Metabolites detected in mouse cecal contents by positive-mode LC-MS

This list covers cecal contents from C57BL/6J mice in a study linking hyperlipidemia, gut microbes and periodontitis. The mice included hyperlipidemic periodontitis models, controls, and animals given either live Odoribacter splanchnicus by mouth or supplemented with β-guanidinopropionic acid, and the list combines all of these groups. The cecum is the main site of bacterial fermentation in the mouse gut, so its contents hold diet, host and microbial metabolites together.

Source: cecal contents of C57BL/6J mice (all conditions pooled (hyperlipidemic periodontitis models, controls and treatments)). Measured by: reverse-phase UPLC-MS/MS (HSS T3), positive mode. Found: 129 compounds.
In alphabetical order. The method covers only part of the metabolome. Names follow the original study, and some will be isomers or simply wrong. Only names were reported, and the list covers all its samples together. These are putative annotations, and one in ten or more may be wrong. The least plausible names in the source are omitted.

- 4-Guanidinobutanoic acid
- 4-Pyridoxic acid
- 5'-Methylthioadenosine
- 5-Aminopentanoic acid
- 5-Aminovaleric acid betaine
- Adenine
- Adenosine
- Ala-Gln
- Ala-Pro
- Ala-Val
- Arg-Ala
- Arg-Glu
- Arg-Pro
- Arg-Val
- Arginine
- Asn-Arg
- Asn-Lys
- Betaine
- Bilirubin
- CAR 10:0
- CAR 12:0
- CAR 14:0
- CAR 16:0
- CAR 18:0
- CAR 18:1
- CAR 2:0
- CAR 3:0
- Carnitine
- Choline
- Creatine
- Creatinine
- Cytosine
- dAMP
- Deoxyadenosine
- Deoxyinosine
- FA 20:3
- gamma-Glu-Glu
- Gln-Tyr
- Glu-Asn
- Glutarylcarnitine
- Guanine
- His-Glu
- His-Leu
- His-Pro
- His-Val
- Hypoxanthine
- Ile-Ala
- Ile-Arg
- Ile-Gln
- Ile-Lys
- Ile-Thr
- Ile-Val
- Indole-3-acetic acid
- Indole-3-carboxylic acid
- Isobutyrylcarnitine
- Kynurenic acid
- Leu-Gln
- Leu-Leu
- Leu-Met
- Leu-Pro
- Leu-Trp
- Leu-Val
- LPC 14:0
- LPC 15:0
- LPC 16:0
- LPC 17:0
- LPC 18:0
- LPC 18:1
- LPC 18:2
- LPE 18:1
- Lys-Pro
- Lys-Val
- Methionine
- MG 16:0
- MG 18:2
- N-Acetylcadaverine
- N-Acetylputrescine
- N6-Acetyllysine
- Nicotinamide
- Nicotinic acid
- Pantothenic acid
- PC 16:0_18:2
- PC 16:0_22:6
- PC 18:0_18:1
- PE 16:0_18:1
- PE 18:0_22:6
- Phe-Asp
- Phe-Gln
- Phe-Pro
- Phe-Thr
- Phe-Tyr
- Phe-Val
- Phenylalanine
- Pipecolic acid
- Pro-Ala
- Pro-Arg
- Pro-Glu
- Pro-Leu
- Pro-Pro
- Pro-Thr
- Pro-Val
- Riboflavin
- S-Adenosylmethionine
- Ser-Glu
- Ser-Phe
- Ser-Pro
- Ser-Val
- SM 34:1;O2
- Stachydrine
- Taurodeoxycholic acid
- Thiamine
- Thr-Pro
- Thymine
- Trehalose
- Trp-Pro
- Trp-Thr
- Tyr-Arg
- Tyr-Ile
- Tyr-Val
- Tyrosine
- Urobilin
- Urocanic acid
- Vaccenic acid
- Val-Arg
- Val-Met
- Val-Pro
- Val-Thr
- Val-Val
- Valine

Urobilin forms when gut bacteria reduce bilirubin, and both were detected. Indole-3-acetic acid and N-acetylated polyamines such as N-acetylputrescine and N-acetylcadaverine also point to microbial metabolism of amino acids. Many short peptides and a series of acylcarnitines are present as well.